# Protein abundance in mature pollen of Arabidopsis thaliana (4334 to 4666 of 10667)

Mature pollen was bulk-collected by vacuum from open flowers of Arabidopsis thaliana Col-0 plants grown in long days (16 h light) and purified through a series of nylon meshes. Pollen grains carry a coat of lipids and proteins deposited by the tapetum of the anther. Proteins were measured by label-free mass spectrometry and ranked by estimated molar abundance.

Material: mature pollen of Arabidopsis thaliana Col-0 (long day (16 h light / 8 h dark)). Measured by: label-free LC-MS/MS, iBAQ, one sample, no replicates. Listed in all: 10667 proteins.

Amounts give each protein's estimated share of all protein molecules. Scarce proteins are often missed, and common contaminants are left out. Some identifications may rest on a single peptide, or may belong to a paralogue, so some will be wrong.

| gene | protein name | share (ppm) |
| --- | --- | --- |
| MAG5 | Protein transport protein SEC16A homolog | 10 |
| PDF1A | Peptide deformylase 1A, chloroplastic/mitochondrial | 10 |
| TOD1 | Alkaline ceramidase TOD1 | 10 |
| POSF21 | Probable transcription factor PosF21 | 10 |
| SULTR3;1 | Sulfate transporter 3.1 | 10 |
| BGLU16 | Beta-glucosidase 16 | 10 |
| GC2 | Golgin candidate 2 | 10 |
| TOM1 | Tobamovirus multiplication protein 1 | 10 |
| At2g40280 | Probable methyltransferase PMT23 | 10 |
| PHO1-H9 | Phosphate transporter PHO1 homolog 9 | 10 |
| TBL20 | Protein trichome birefringence-like 20 | 10 |
| CKB1 | Casein kinase II subunit beta-1 | 10 |
| At3g59845 | Zinc-binding dehydrogenase family protein | 10 |
| RGLG1 | E3 ubiquitin-protein ligase RGLG1 | 10 |
| At5g66810 | CTLH domain-containing protein | 10 |
| At5g35200 | Putative clathrin assembly protein At5g35200 | 10 |
| UGT73C6 | UDP-glycosyltransferase 73C6 | 10 |
| At5g55125 | Ribosomal protein L31 | 10 |
| TIC22 | Protein TIC 22, chloroplastic | 10 |
| At3g26720 | Alpha-mannosidase At3g26720 | 10 |
| At5g17090 | Cystatin/monellin superfamily protein | 10 |
| TOL6 | TOM1-like protein 6 | 10 |
| At1g78140 | Uncharacterized methyltransferase At1g78140, chloroplastic | 10 |
| COR15B | Protein COLD-REGULATED 15B, chloroplastic | 10 |
| P4H1 | Prolyl 4-hydroxylase 1 | 10 |
| At1g26170 | ARM repeat superfamily protein | 10 |
| At4g26620 | Sucrase-like protein | 10 |
| ELP4 | Elongator complex protein 4 | 10 |
| AT5G10700 |  | 10 |
| SPP | Stromal processing peptidase, chloroplastic | 10 |
| PUMP2 | Mitochondrial uncoupling protein 2 | 10 |
| CPN10-2 | 10 kDa chaperonin 2, chloroplastic | 10 |
| At5g65290 | LMBR1-like membrane protein | 10 |
| RALF23 | Rapid alkalinization factor 23 | 10 |
| At1g06030 | Probable fructokinase-2 | 10 |
| CYP40 | Peptidyl-prolyl cis-trans isomerase CYP40 | 10 |
| At4g01290 | Uncharacterized protein At4g01290 | 10 |
| SCE1 | SUMO-conjugating enzyme SCE1 | 10 |
| At4g11270 | Uncharacterized protein At4g11270 | 10 |
| At1g03260 | VTT domain-containing protein | 10 |
| AT59 | Probable pectate lyase 3 | 10 |
| PPOX2 | Protoporphyrinogen oxidase 2, chloroplastic/mitochondrial | 10 |
| PUX3 | Plant UBX domain-containing protein 3 | 10 |
| ARASP2 | Probable membrane metalloprotease ARASP2, chloroplastic | 10 |
| TPR4 |  | 10 |
| TPK3 | Two-pore potassium channel 3 | 10 |
| RABA1G | Ras-related protein RABA1g | 10 |
| AT4G38350 |  | 10 |
| At1g07020 | Uncharacterized protein At1g07020 | 10 |
| At4g33440 | Pectin lyase-like superfamily protein | 10 |
| VAMP727 | Vesicle-associated membrane protein 727 | 10 |
| At5g57700 | Sialidase domain-containing protein | 10 |
| At5g53620 | DUF7725 domain-containing protein | 10 |
| At1g67410 | Exostosin family protein | 10 |
| RPA3B | Replication protein A 14 kDa subunit B | 10 |
| LPCAT2 | Lysophospholipid acyltransferase 2 | 10 |
| At4g00295 | Fringe-like protein | 10 |
| NAR1 | Protein NAR1 | 10 |
| LARP1B | La-related protein 1B | 10 |
| KAO2 | Ent-kaurenoic acid oxidase 2 | 10 |
| At5g21105 | L-ascorbate oxidase | 10 |
| PFK4 | ATP-dependent 6-phosphofructokinase 4, chloroplastic | 10 |
| SMD1A | Small nuclear ribonucleoprotein SmD1a | 10 |
| At4g35785 | RNA-binding (RRM/RBD/RNP motifs) family protein | 10 |
| At2g39725 | (thale cress) hypothetical protein | 10 |
| NUP155 | Nuclear pore complex protein NUP155 | 10 |
| AP3BA | AP3-complex subunit beta-A | 9.9 |
| At1g65150 | T23K8.6 | 9.9 |
| At3g06310 | NADH dehydrogenase [ubiquinone] 1 alpha subcomplex subunit 8-A | 9.9 |
| VPS32.1 | Vacuolar protein sorting-associated protein 32 homolog 1 | 9.9 |
| TRM9 | tRNA (carboxymethyluridine(34)-5-O)-methyltransferase | 9.9 |
| At2g03290 | Transmembrane emp24 domain-containing protein p24delta8 | 9.9 |
| At3g05600 | soluble epoxide hydrolase | 9.9 |
| DEGP9 | Protease Do-like 9 | 9.9 |
| At3g57990 | Uncharacterized protein | 9.9 |
| At4g25680 | PPPDE domain-containing protein | 9.9 |
| ALAAT2 | Alanine aminotransferase 2, mitochondrial | 9.9 |
| STA1 | Protein STABILIZED1 | 9.9 |
| PER6 | Peroxidase 6 | 9.9 |
| BON3 | Protein BONZAI 3 | 9.8 |
| At2g38680 | 5'-nucleotidase | 9.8 |
| UTR6 | CMP-sialic acid transporter 3 | 9.8 |
| GEX3 | Protein GAMETE EXPRESSED 3 | 9.8 |
| At5g12950 | Proline-tRNA ligase (DUF1680) | 9.8 |
| AHL | 3',5'-bisphosphate nucleotidase AHL | 9.8 |
| AT1G48860 |  | 9.8 |
| MTK | Methylthioribose kinase | 9.8 |
| At1g80930 | At1g80930/F23A5_23 | 9.8 |
| CER16 | Protein ECERIFERUM 16 | 9.8 |
| FUT12 | Putative fucosyltransferase-like protein | 9.8 |
| At1g30070 | Calcyclin-binding protein | 9.8 |
| At1g27150 | T7N9.21 | 9.8 |
| NRP2 | NAP1-related protein 2 | 9.8 |
| At4g35670 | Polygalacturonase | 9.8 |
| At5g26700 | Probable germin-like protein subfamily 2 member 5 | 9.8 |
| CHX1 | Cation/H(+) antiporter 1 | 9.7 |
| XYN1 | Endo-1,4-beta-xylanase 1 | 9.7 |
| EDR2L | Protein ENHANCED DISEASE RESISTANCE 2-like | 9.7 |
| OCT7 | Organic cation/carnitine transporter 7 | 9.7 |
| PH1 | Pleckstrin homology domain-containing protein 1 | 9.7 |
| THH1 | Protein TOM THREE HOMOLOG 1 | 9.7 |
| AT5G46980 |  | 9.7 |
| At3g57320 | Threonine-tRNA ligase 2 | 9.7 |
| MSL1 | Mechanosensitive ion channel protein 1, mitochondrial | 9.7 |
| WDL2 | Protein WVD2-like 2 | 9.7 |
| At1g03810 | (thale cress) hypothetical protein | 9.7 |
| At2g36360 | AT2G36360 protein | 9.7 |
| GATL1 | Probable galacturonosyltransferase-like 1 | 9.7 |
| At1g09880 | rhamnogalacturonan endolyase | 9.7 |
| U2B'' | U2 small nuclear ribonucleoprotein B'' | 9.7 |
| MOS4 | Pre-mRNA-splicing factor SPF27 homolog | 9.7 |
| ISU2 | Iron-sulfur cluster assembly protein 2 | 9.7 |
| NRPB9B | DNA-directed RNA polymerases II, IV and V subunit 9B | 9.7 |
| At2g02570 | Nucleic acid binding/RNA binding protein | 9.7 |
| At5g65205 | AT5g10050/T31P16_40 | 9.7 |
| AT5G17440 |  | 9.6 |
| GET3C | ATPase GET3C | 9.6 |
| DET2 | Steroid 5-alpha-reductase DET2 | 9.6 |
| ISPD | 2-C-methyl-D-erythritol 4-phosphate cytidylyltransferase, chloroplastic | 9.6 |
| At4g27580 | Uncharacterized protein | 9.6 |
| AT4G09310 |  | 9.6 |
| At5g19130 | GPI transamidase component family protein / Gaa1-like family protein | 9.6 |
| PAE5 | Pectin acetylesterase 5 | 9.6 |
| DGK3 | Diacylglycerol kinase 3 | 9.6 |
| At5g60090 | Protein kinase domain-containing protein | 9.6 |
| HSP90-6 | Heat shock protein 90-6, mitochondrial | 9.6 |
| Mge1 | GrpE protein homolog 1, mitochondrial | 9.6 |
| VSR1 | Vacuolar-sorting receptor 1 | 9.6 |
| TFCC | Tubulin-folding cofactor C | 9.6 |
| At1g76020 | Thioredoxin-like fold domain-containing protein | 9.5 |
| WAG2 | Serine/threonine-protein kinase WAG2 | 9.5 |
| ARO2 |  | 9.5 |
| IAR1 | IAA-alanine resistance protein 1 | 9.5 |
| TUN | UDP-glycosyltransferase TURAN | 9.5 |
| RFC2 | Replication factor C subunit 2 | 9.5 |
| GAUT6 | Probable galacturonosyltransferase 6 | 9.5 |
| At4g27350 | Membrane lipoprotein lipid attachment site-like protein, putative (DUF1223) | 9.5 |
| PHB4 | Prohibitin-4, mitochondrial | 9.5 |
| LARP6A | La-related protein 6A | 9.5 |
| At2g16630 | Uncharacterized protein At2g16630 | 9.5 |
| NFXL2 | NF-X1-type zinc finger protein NFXL2 | 9.5 |
| At5g49920 | Uncharacterized protein At5g49920 | 9.5 |
| HSP70-15 | Heat shock 70 kDa protein 15 | 9.5 |
| At4g34412 | At4g34412 | 9.5 |
| DHAR3 | Glutathione S-transferase DHAR3, chloroplastic | 9.5 |
| PSAT | Phospholipid--sterol O-acyltransferase | 9.5 |
| At5g61820 | Stress up-regulated Nod 19 protein | 9.5 |
| At3g05170 | Phosphoglycerate mutase-like protein AT74 | 9.5 |
| CCR4-4 | Carbon catabolite repressor protein 4 homolog 4 | 9.5 |
| AT5G35730 |  | 9.5 |
| GATL4 | Probable galacturonosyltransferase-like 4 | 9.4 |
| SKIP1 | F-box protein SKIP1 | 9.4 |
| DTX12 | Protein DETOXIFICATION 12 | 9.4 |
| SFH10 | Phosphatidylinositol/phosphatidylcholine transfer protein SFH10 | 9.4 |
| At5g52410 | Oxidoreductase/transition metal ion-binding protein | 9.4 |
| NUP50A | Nuclear pore complex protein NUP50A | 9.4 |
| NF-YC11 |  | 9.4 |
| At2g37290 | Ypt/Rab-GAP domain of gyp1p superfamily protein | 9.4 |
| FTSZ2-2 | Cell division protein FtsZ homolog 2-2, chloroplastic | 9.4 |
| At1g80170 | Probable polygalacturonase At1g80170 | 9.4 |
| LKR/SDH | Alpha-aminoadipic semialdehyde synthase | 9.4 |
| At2g19160 | Core-2/I-branching beta-1,6-N-acetylglucosaminyltransferase family protein | 9.4 |
| At3g55540 | NTF2 domain-containing protein | 9.4 |
| At1g53710 | Calcineurin-like metallo-phosphoesterase superfamily protein | 9.4 |
| At3g01870 | F28J7.20 protein | 9.4 |
| THA8L | Protein THYLAKOID ASSEMBLY 8-like, chloroplastic | 9.4 |
| ERF114 | Ethylene-responsive transcription factor ERF114 | 9.4 |
| MHF1 | Protein MHF1 homolog | 9.4 |
| FBP1 | Folate-binding protein 1 | 9.3 |
| At1g01920 | SET domain-containing protein | 9.3 |
| OEP80 | Outer envelope protein 80, chloroplastic | 9.3 |
| At2g31010 | non-specific serine/threonine protein kinase | 9.3 |
| PCK1 | Phosphoenolpyruvate carboxykinase (ATP) 1 | 9.3 |
| M3KE1 | MAP3K epsilon protein kinase 1 | 9.3 |
| UGT73B4 | UDP-glycosyltransferase 73B4 | 9.3 |
| At5g41940 | Rab-GAP TBC domain-containing protein | 9.3 |
| At1g07470 | Uncharacterized protein | 9.3 |
| At4g15420 | Ubiquitin fusion degradation UFD1 family protein | 9.3 |
| At1g59600 | ZCW7 | 9.3 |
| PAP3 | Probable plastid-lipid-associated protein 3, chloroplastic | 9.3 |
| At1g04700 | PB1 domain-containing protein tyrosine kinase | 9.3 |
| MTP9 | Metal tolerance protein 9 | 9.3 |
| MTM1 | Phosphatidylinositol-3-phosphatase myotubularin-1 | 9.2 |
| At1g67280 | Probable lactoylglutathione lyase, chloroplastic | 9.2 |
| At3g03040 | F-box protein At3g03040 | 9.2 |
| OVA7 | Serine--tRNA ligase, chloroplastic/mitochondrial | 9.2 |
| DHNAT2 | 1,4-dihydroxy-2-naphthoyl-CoA thioesterase 2 | 9.2 |
| NRPB5A | DNA-directed RNA polymerases II and IV subunit 5A | 9.2 |
| AGD11 | Probable ADP-ribosylation factor GTPase-activating protein AGD11 | 9.2 |
| At4g03120 | U1 small nuclear ribonucleoprotein C | 9.2 |
| 3BETAHSD/D1 | 3beta-hydroxysteroid-dehydrogenase/decarboxylase isoform 1 | 9.2 |
| SR30 | Serine/arginine-rich splicing factor SR30 | 9.2 |
| SPT6 | Transcription elongation factor SPT6 homolog | 9.2 |
| At1g04200 | Dymeclin | 9.2 |
| ABIL2 | Protein ABIL2 | 9.2 |
| At3g24760 | F-box/kelch-repeat protein At3g24760 | 9.2 |
| AT5G47420 |  | 9.2 |
| At2g15900 | Sorting nexin-13 | 9.1 |
| At4g13860 | RNA-binding (RRM/RBD/RNP motifs) family protein | 9.1 |
| ATJ13 | Chaperone protein dnaJ 13 | 9.1 |
| At1g23960 | UPF0725 protein At1g23960 | 9.1 |
| RPL10B | Large ribosomal subunit protein uL16y | 9.1 |
| RPT6B | 26S proteasome regulatory subunit 8 homolog B | 9.1 |
| RPN8B | 26S proteasome non-ATPase regulatory subunit 7 homolog B | 9.1 |
| At5g36250 | Probable protein phosphatase 2C 74 | 9.1 |
| CKL7 | Casein kinase 1-like protein 7 | 9.1 |
| At1g56140 | Probable LRR receptor-like serine/threonine-protein kinase At1g56140 | 9.1 |
| SSL5 | Protein STRICTOSIDINE SYNTHASE-LIKE 5 | 9.1 |
| At3g05570 | At3g05570 | 9.1 |
| At3g52920 | Uncharacterized protein At3g52920 | 9.1 |
| At5g40710 | C2H2-type domain-containing protein | 9.1 |
| RNL | tRNA ligase 1 | 9.1 |
| TIM22-4 | Mitochondrial import inner membrane translocase subunit TIM22-4 | 9 |
| At1g73920 | Partial AB-hydrolase lipase domain-containing protein | 9 |
| TOM2AH3 | Tetraspanin-19 | 9 |
| At4g16460 | Uncharacterized protein | 9 |
| DEK4 | DEK domain-containing chromatin-associated protein 4 | 9 |
| MRS2-3 | Magnesium transporter MRS2-3 | 9 |
| At2g25310 | ER membrane protein complex subunit-like protein (DUF2012) | 9 |
| SKU5 | Monocopper oxidase-like protein SKU5 | 9 |
| At4g28940 | Phosphorylase superfamily protein | 9 |
| TBL9 | Protein trichome birefringence-like 9 | 9 |
| LYSA1 | Diaminopimelate decarboxylase 1, chloroplastic | 9 |
| PBL15 | Probable serine/threonine-protein kinase PBL15 | 9 |
| SDR | Tropinone reductase homolog At2g29360 | 9 |
| At2g16405 | At2g16405 | 9 |
| PI4KG8 | Phosphatidylinositol 4-kinase gamma 8 | 9 |
| CHX24 | Cation/H(+) antiporter 24 | 9 |
| At3g14910 | At3g14910 | 9 |
| LRR1 | Leucine-rich repeat protein 1 | 8.9 |
| At2g35736 | Uncharacterized protein | 8.9 |
| At2g16860 | Pre-mRNA-splicing factor SYF2 | 8.9 |
| STIPL1 | Septin and tuftelin-interacting protein 1 homolog 1 | 8.9 |
| AVT6E | Amino acid transporter AVT6E | 8.9 |
| QUA2 | Probable pectin methyltransferase QUA2 | 8.9 |
| MSL8 | Mechanosensitive ion channel protein 8 | 8.9 |
| PHO1-H5 | Phosphate transporter PHO1 homolog 5 | 8.9 |
| At5g53310 | (thale cress) hypothetical protein | 8.9 |
| At4g13200 | Uncharacterized protein At4g13200, chloroplastic | 8.9 |
| ANT1 | Amino acid transporter ANT1 | 8.9 |
| At3g29010 | BPL/LPL catalytic domain-containing protein | 8.9 |
| At3g51140 | DnaJ (DUF3353) | 8.9 |
| OTU9 | OVARIAN TUMOR DOMAIN-containing deubiquitinating enzyme 9 | 8.9 |
| At5g60070 | PGG domain-containing protein | 8.9 |
| At4g20160 | Golgin family A protein | 8.9 |
| At1g32260 | Uncharacterized protein | 8.9 |
| TOPP3 | Serine/threonine-protein phosphatase PP1 isozyme 3 | 8.9 |
| At4g04320 | Malonyl-CoA decarboxylase family protein | 8.9 |
| BCE2 | Lipoamide acyltransferase component of branched-chain alpha-keto acid dehydrogenase complex, mitochondrial | 8.9 |
| At2g29590 | Acyl-coenzyme A thioesterase 13 | 8.9 |
| B3GALT12 | Probable beta-1,3-galactosyltransferase 12 | 8.9 |
| At4g03200 | Uncharacterized protein At4g03200 | 8.8 |
| KIN11 | SNF1-related protein kinase catalytic subunit alpha KIN11 | 8.8 |
| ABI1 | Protein phosphatase 2C 56 | 8.8 |
| CLPX3 | CLP protease regulatory subunit CLPX3, mitochondrial | 8.8 |
| At1g34470 | Probable magnesium transporter NIPA3 | 8.8 |
| LSF1 | Phosphoglucan phosphatase LSF1, chloroplastic | 8.8 |
| At2g38770 | Uncharacterized protein At2g38770 | 8.8 |
| UGLYAH | (S)-ureidoglycine aminohydrolase | 8.8 |
| TIC56 | Protein TIC 56, chloroplastic | 8.8 |
| At1g72175 | E3 ubiquitin-protein ligase RNF170-like protein (DUF 1232) | 8.8 |
| At5g14080 | Pentatricopeptide repeat-containing protein At5g14080 | 8.8 |
| At2g37500 | Arginine biosynthesis bifunctional protein ArgJ, chloroplastic | 8.8 |
| PYL1 | Abscisic acid receptor PYL1 | 8.8 |
| At3g26380 | Alpha-galactosidase | 8.8 |
| At4g03420 | Plant/F9H3-4 protein | 8.8 |
| PS2 | Inorganic pyrophosphatase 1 | 8.7 |
| HISN7 | Bifunctional phosphatase IMPL2, chloroplastic | 8.7 |
| CLPF | Clp protease adapter protein ClpF, chloroplastic | 8.7 |
| OSCA3.1 | Hyperosmolality-gated Ca2+ permeable channel 3.1 | 8.7 |
| At3g58800 | (thale cress) hypothetical protein | 8.7 |
| At2g04940 | Phospholipid scramblase | 8.7 |
| At4g14305 | (thale cress) hypothetical protein | 8.7 |
| PFP-BETA1 | Pyrophosphate--fructose 6-phosphate 1-phosphotransferase subunit beta 1 | 8.7 |
| AT4G02720 |  | 8.7 |
| CLE21 | CLAVATA3/ESR (CLE)-related protein 21 | 8.7 |
| BGAL6 | Beta-galactosidase 6 | 8.7 |
| HGO | Homogentisate 1,2-dioxygenase | 8.7 |
| At5g62290 | Chloride conductance regulatory protein ICln | 8.7 |
| At4g13110 | Uncharacterized protein At4g13110 | 8.7 |
| MORF1 | Multiple organellar RNA editing factor 1, mitochondrial | 8.7 |
| JMJ21 | Lysine-specific demethylase JMJ21 | 8.7 |
| XDH1 | Xanthine dehydrogenase 1 | 8.7 |
| GPX2 | Probable glutathione peroxidase 2 | 8.6 |
| BCAT5 | Branched-chain-amino-acid aminotransferase 5, chloroplastic | 8.6 |
| OFUT29 | O-fucosyltransferase 29 | 8.6 |
| MOS14 | Transportin MOS14 | 8.6 |
| KINB1 | SNF1-related protein kinase regulatory subunit beta-1 | 8.6 |
| At4g17540 | Uncharacterized protein | 8.6 |
| TPR16 |  | 8.6 |
| U1A | U1 small nuclear ribonucleoprotein A | 8.6 |
| NUP93A | Nuclear pore complex protein NUP93A | 8.6 |
| PRS1 | Ribose-phosphate pyrophosphokinase 1, chloroplastic | 8.6 |
| NRPB1 | DNA-directed RNA polymerase II subunit RPB1 | 8.6 |
| HISN6A |  | 8.6 |
| PGPS1 | CDP-diacylglycerol--glycerol-3-phosphate 3-phosphatidyltransferase 1, chloroplastic/mitochondrial | 8.6 |
| At1g10510 | Emb2004 | 8.6 |
| At3g12650 | Transmembrane protein | 8.6 |
| ATSAR1 |  | 8.6 |
| DTX35 | Protein DETOXIFICATION 35 | 8.5 |
| At3g08930 | LIMR family protein At3g08930 | 8.5 |
| PAT1 | Anthranilate phosphoribosyltransferase, chloroplastic | 8.5 |
| ECI1 | Enoyl-CoA delta isomerase 1, peroxisomal | 8.5 |
| PUX9 | Plant UBX domain-containing protein 9 | 8.5 |
| PRN2 | Pirin-like protein 2 | 8.5 |
| AT5G40490 |  | 8.5 |
| At1g34340 | At1g34340 | 8.5 |
| MES9 | Methylesterase 9 | 8.5 |
| GC4 | Golgin candidate 4 | 8.5 |
| HDA19 | Histone deacetylase 19 | 8.5 |
| GATC | Glutamyl-tRNA(Gln) amidotransferase subunit C, chloroplastic/mitochondrial | 8.5 |
| AHASS2 | Acetolactate synthase small subunit 2, chloroplastic | 8.5 |
| VPS28-1 | Vacuolar protein sorting-associated protein 28 homolog 1 | 8.5 |
| At1g02770 | UPF0725 protein At1g02770 | 8.5 |
| TAAC | Thylakoid ADP,ATP carrier protein, chloroplastic | 8.5 |
| PYD2 | Dihydropyrimidinase | 8.5 |
| AT4G10060 |  | 8.5 |
| URH1 | Uridine nucleosidase 1 | 8.5 |
| CYSD2 | Bifunctional L-3-cyanoalanine synthase/cysteine synthase D2 | 8.5 |
| At1g02360 | Glycoside hydrolase family 19 catalytic domain-containing protein | 8.5 |
| CXE16 | Probable carboxylesterase 16 | 8.4 |
| CSY3 | Citrate synthase 3, peroxisomal | 8.4 |
| AT1G56050 |  | 8.4 |
| At5g28220 | ER membrane protein complex subunit 2 | 8.4 |
| NRT3.1 | High-affinity nitrate transporter 3.1 | 8.4 |
| TTM1 | Inorganic pyrophosphatase TTM1 | 8.4 |
| PURU1 | Formyltetrahydrofolate deformylase 1, mitochondrial | 8.4 |
| At4g18230 | UDP-N-acetylglucosamine transferase subunit ALG14 | 8.4 |
| SERGT1 | Peptidyl serine alpha-galactosyltransferase | 8.4 |
| AT3G10470 |  | 8.4 |
| MSL3 | Mechanosensitive ion channel protein 3, chloroplastic | 8.4 |
| RTNLB3 | Reticulon-like protein B3 | 8.4 |
| At5g41770 | Crooked neck protein, putative / cell cycle protein | 8.4 |